Serum metabolome of adults with liver cirrhosis who remained free of liver cancer under surveillance (1 to 305 of 917)

These are serum samples from adults with liver cirrhosis who were monitored for hepatocellular carcinoma with contrast-enhanced MRI and repeat blood draws and did not develop liver cancer during follow-up. Cirrhosis is scarring of the liver that greatly raises the risk of this cancer, so such patients undergo regular surveillance. Many patients gave blood at several visits. Metabolites were measured by untargeted liquid chromatography-mass spectrometry against a library of authenticated standards.

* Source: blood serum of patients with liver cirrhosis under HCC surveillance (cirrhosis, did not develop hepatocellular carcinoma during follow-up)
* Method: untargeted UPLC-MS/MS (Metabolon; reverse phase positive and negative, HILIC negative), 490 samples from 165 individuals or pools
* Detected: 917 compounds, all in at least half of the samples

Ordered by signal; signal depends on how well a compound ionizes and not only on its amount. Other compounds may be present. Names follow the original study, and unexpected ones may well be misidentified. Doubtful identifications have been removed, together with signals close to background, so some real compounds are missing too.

1. Oleic acid or Vaccenic acid
2. Palmitic acid
3. Linoleic acid
4. Glutamine
5. Stearic acid
6. Proline
7. Lactic acid
8. Betaine
9. Carnitine
10. Phenylalanine
11. Valine
12. Creatinine
13. Arginine
14. Leucine
15. Isoleucine
16. PC 16:0_18:2
17. Glucose
18. PC 18:0_18:2 (tentative)
19. Lysine
20. CAR 2:0
21. Alanine
22. Tryptophan
23. PC 16:0_18:1
24. Ornithine
25. Palmitoleic acid
26. SM 18:1;O2/24:1 or SM 18:2;O2/24:0 (tentative)
27. Threonine
28. Methionine
29. Choline
30. Urea
31. PC 16:0_20:4
32. Tyrosine
33. SM 34:1;O2
34. Creatine
35. PC 16:0_20:3 (tentative)
36. PC 18:0_20:4
37. LPC 16:0
38. Threonic acid
39. PC 18:0_18:1
40. Citrulline
41. Myristic acid
42. alpha-Tocopherol
43. Glutamic acid
44. Stachydrine
45. Glycochenodeoxycholic acid
46. SM 18:1;O2/22:0 (tentative)
47. Asparagine
48. Serine
49. SM 42:3;O2 (tentative)
50. FA 18:3
51. Citric acid
52. LPC 18:2
53. Uric acid
54. PC 16:0_22:6
55. Arachidonic acid
56. p-Cresol sulfate
57. Cholesterol
58. PC 18:2_18:2
59. LPC 18:0
60. Erythronic acid (tentative)
61. SM 18:1;O2/24:0
62. Glycine
63. SM 18:1;O2/22:1 or SM 18:2;O2/22:0 or SM 16:1;O2/24:1 (tentative)
64. LPC 18:1
65. Sulfate (tentative)
66. Caffeine
67. Pipecolic acid
68. 5-Aminovaleric acid betaine
69. SM 18:2;O2/16:0 or SM 18:1;O2/16:1 (tentative)
70. 2-Aminobutyric acid
71. 2-Piperidone
72. trans-4-Hydroxyproline
73. SM 18:1;O2/23:0 (tentative)
74. SM 38:1;O2 (tentative)
75. SM 41:2;O2 (tentative)
76. Taurine
77. Taurochenodeoxycholic acid
78. N,N,N-Trimethyl-alanylproline betaine
79. 2-Hydroxy-3-methylbutyric acid
80. Cystine
81. 2-Hydroxybutyric acid or 2-Hydroxyisobutyric acid
82. Lauric acid
83. Deoxycarnitine
84. 2-Hydroxypalmitic acid
85. SM 18:1;O2/14:0 or SM 16:1;O2/16:0 (tentative)
86. ADMA or SDMA
87. Bilirubin
88. FA 20:1
89. Heptadecanoic acid
90. Piperine
91. 2-Oxoglutaric acid
92. Glycocholic acid
93. Docosahexaenoic acid
94. Trimethylamine N-oxide
95. Glycerophosphocholine
96. N6-Methyllysine
97. CAR 3:0
98. PC 16:0_16:0
99. Succinic acid
100. gamma-Tocopherol or beta-Tocopherol
101. Phenol sulfate
102. PC 18:0_22:6
103. FA 20:2
104. Dimethylglycine
105. Hypaphorine
106. SM 18:1;O2/18:0
107. Trigonelline
108. 1,5-Anhydroglucitol
109. Aspartic acid
110. Ketoleucine
111. SM 18:0;O2/16:0 (tentative)
112. Pentadecanoic acid
113. Cysteinylglycine disulfide (tentative)
114. FA 20:3
115. PC 16:0_16:1 (tentative)
116. SM 39:1;O2 (tentative)
117. FA 14:1
118. SM 33:1;O2 (tentative)
119. PC 16:1_18:2 (tentative)
120. MG 16:0
121. PC P-16:0/18:2 (tentative)
122. Glyceric acid
123. FA 17:1
124. Histidine
125. Theobromine
126. MG 18:1
127. PE 18:0_18:2 (tentative)
128. N6,N6,N6-Trimethyllysine
129. gamma-Glu-Gln
130. FA 22:5
131. PI 18:0_20:4
132. FA 22:4
133. PC 18:2_20:4 (tentative)
134. PE P-18:0/20:4 (tentative)
135. Kynurenine
136. CAR 18:1
137. N6,N6-Dimethyllysine
138. Taurocholic acid
139. 3-Methyl-2-oxovaleric acid
140. cis-3,4-Methyleneheptanoylcarnitine
141. Homoarginine
142. Pyroglutamic acid
143. LPC 20:4 (tentative)
144. Indoxyl sulfate
145. 3-Hydroxybutyric acid
146. CAR 10:1
147. CAR 10:0
148. LPC 16:0 (tentative)
149. Capric acid
150. 2,3-Dihydroxybutyric acid
151. 4-Hydroxyphenyllactic acid
152. Cysteine
153. Malic acid
154. Hippuric acid
155. Phenylacetylglutamine
156. 2-Hydroxystearic acid
157. PE 18:0_20:4
158. N-Methylproline
159. CAR 8:0
160. CAR 16:0
161. PE P-18:0/18:2 (tentative)
162. CAR 18:2 (tentative)
163. PC 16:0_18:0
164. Arachidic acid
165. PC P-16:0/18:1 (tentative)
166. PC P-16:0/20:4 (tentative)
167. SM 18:1;O2/18:1 or SM 18:2;O2/18:0
168. Oxalic acid
169. Chenodeoxycholic acid
170. SM 35:1;O2
171. FA 19:1
172. CAR 4:0
173. Glycoursodeoxycholic acid
174. PI 18:0_18:2
175. Malonic acid
176. MG 18:2
177. N-Acetylisoputreanine
178. beta-Alanine
179. PC P-16:0/16:0 (tentative)
180. CAR 14:1 (tentative)
181. Pyruvic acid
182. Uridine
183. CAR 12:1
184. Octadecenedioic acid
185. PC 18:1_22:6 (tentative)
186. Indolelactic acid
187. Pro-Hyp
188. Aconitic acid
189. 2,6-Dihydroxybenzoic acid
190. Catechol sulfate
191. Fructoselysine
192. 3-Hydroxyoleic acid (tentative)
193. SM 18:2;O2/24:2 (tentative)
194. 3-Aminoisobutyric acid
195. N-Acetylalanine
196. N,N-Dimethylalanine
197. LacCer 18:1;O2/16:0
198. 3-Methyl-2-oxobutanoic acid
199. PE P-16:0/20:4 (tentative)
200. myo-Inositol
201. 2-O-Methylascorbic acid
202. CAR 12:0
203. LPC 16:1 (tentative)
204. 3-Hydroxyisobutyric acid
205. N,N-Dimethyl-Pro-Pro
206. SM 38:2;O2 (tentative)
207. N-Acetylserine
208. Pseudouridine
209. Mannose
210. Ethylmalonic acid
211. Fibrinopeptide A, des-Ala(1) (tentative)
212. SM 36:0;O2 (tentative)
213. Xanthine
214. S-Methylcysteine sulfoxide
215. FA 10:1 (tentative)
216. Cer 18:1;O2/16:0
217. PE 18:0_18:1
218. Glycerol
219. FA 14:2 (tentative)
220. Homostachydrine (tentative)
221. N1-Methyl-2-pyridone-5-carboxamide
222. SM 37:1;O2 (tentative)
223. Caprylic acid
224. LPE 18:2 (tentative)
225. PC 14:0_16:0
226. HexCer 18:1;O2/24:1 (tentative)
227. Thioproline
228. PE 16:0_18:2
229. Carotene diol
230. FA 12:1
231. Retinol
232. SM 40:3;O2 (tentative)
233. Methionine sulfoxide
234. Bilirubin (tentative)
235. Imidazolelactic acid
236. Glucuronic acid
237. Glycochenodeoxycholic acid 3-sulfate
238. SM 18:2;O2/23:1 (tentative)
239. Quinic acid
240. Gluconic acid
241. LPI 18:0
242. Arabonic acid or Xylonic acid
243. 7alpha-Hydroxy-3-oxo-4-cholestenoic acid
244. 4-Vinylphenol sulfate
245. PE 18:1_18:2 (tentative)
246. EPA
247. CAR 5:0
248. CAR 18:0
249. Ribonic acid
250. PE 16:0_18:1
251. HexCer 18:1;O2/16:0
252. Mannitol or Sorbitol
253. 3,4-Dihydroxybutyric acid
254. Hypoxanthine
255. 2-Oxoglutaramic acid (tentative)
256. LPI 20:4 (tentative)
257. N-Acetylarginine
258. 4-Methylcatechol sulfate
259. 7-Methylguanine
260. CAR 4:0;OH
261. PE 16:0_20:4 (tentative)
262. CAR 16:1 (tentative)
263. FA 16:2
264. Theophylline
265. FA 12:1 (tentative)
266. Leu-Ala
267. SM 18:0;O2/22:0 (tentative)
268. Lyxonic acid
269. 3-Hydroxy-3-methylglutaric acid
270. Cer 42:3;O2 (tentative)
271. CMPF
272. CAR 5:0;DC
273. Linoleoylcholine (tentative)
274. PI 16:0_18:2
275. Fructose
276. 1-Methylnicotinamide
277. Mannonic acid (tentative)
278. Pantothenic acid
279. CAR 14:0
280. FA 22:1
281. CAR 8:0;OH
282. Thymol sulfate
283. 1-Methyladenosine
284. LPE 18:1
285. Palmitoylcholine
286. FA 11:1
287. SM 38:0;O2 (tentative)
288. PI 16:0_18:1 (tentative)
289. Pi-Methylimidazoleacetic acid
290. PI 18:0_18:1 (tentative)
291. SM 39:2;O2 (tentative)
292. Phytanic acid
293. 1-Methyl-4-imidazoleacetic acid
294. Ascorbic acid
295. Hypotaurine
296. Cys-Gly
297. PC 18:2_18:3 (tentative)
298. Gulonic acid (tentative)
299. Acetylglycine
300. LacCer 18:1;O2/24:1 (tentative)
301. DG 18:1_18:2
302. N-Methylpipecolic acid
303. LPE 20:4 (tentative)
304. Nonadecanoic acid
305. CAR 6:0

Free long-chain fatty acids (oleic or vaccenic, palmitic, linoleic, stearic), glutamine and other amino acids, lactate, betaine, carnitine and phosphatidylcholines give the strongest signals, as expected for serum. Glycine-conjugated chenodeoxycholic acid also ranks fairly high, and diet- and microbe-derived compounds such as caffeine, stachydrine and p-cresol sulfate appear alongside host metabolites. The 490 samples are repeat draws from 165 patients, so they are not independent individuals.